# 3-Mercaptopropionic acid

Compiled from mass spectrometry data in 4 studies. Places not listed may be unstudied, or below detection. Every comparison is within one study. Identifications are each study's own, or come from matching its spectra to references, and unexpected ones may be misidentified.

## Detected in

  cultured cells (Thalassiosira pseudonana); 1 study
  seawater (microbial community); 1 study

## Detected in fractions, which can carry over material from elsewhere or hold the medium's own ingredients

  seawater, dissolved metabolites (Porites astreoides); 1 study
  seawater, dissolved metabolites (Pseudodiploria strigosa); 1 study
  seawater, dissolved metabolites (Siderastrea siderea); 1 study
  hydrothermal vent fluid, dissolved organic matter (microbial community); 1 study